Phosphorus stress versus nutrient-replete growth in the diatom Chaetoceros affinis: targeted negative-mode metabolites

Chaetoceros affinis cultures were grown in nutrient-replete L1 medium or in medium with phosphate lowered to 0.2 µM (nitrate 5 µM). Stressed cultures were harvested once growth had slowed relative to replete controls. Intracellular metabolites were quantified per cell with a targeted negative-mode LC-MS/MS panel.

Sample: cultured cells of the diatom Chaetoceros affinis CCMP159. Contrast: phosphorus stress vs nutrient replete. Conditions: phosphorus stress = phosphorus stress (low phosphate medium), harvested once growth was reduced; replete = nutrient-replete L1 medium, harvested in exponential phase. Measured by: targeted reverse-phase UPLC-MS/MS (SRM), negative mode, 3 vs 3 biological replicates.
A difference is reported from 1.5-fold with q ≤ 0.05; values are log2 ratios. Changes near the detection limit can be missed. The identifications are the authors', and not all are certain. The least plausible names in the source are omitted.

Of 31 compounds tested, none was higher and 2 lower in “phosphorus stress” than in “replete”.

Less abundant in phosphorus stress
6-Phosphogluconic acid: -3.2, 2/2 agree, q=0.04
AMP: -1.6, 3/3 agree, q=0.04

Both compounds that fell are phosphorylated: 6-phosphogluconate, from the oxidative pentose phosphate pathway, and AMP. This fits a shortage of cellular phosphate.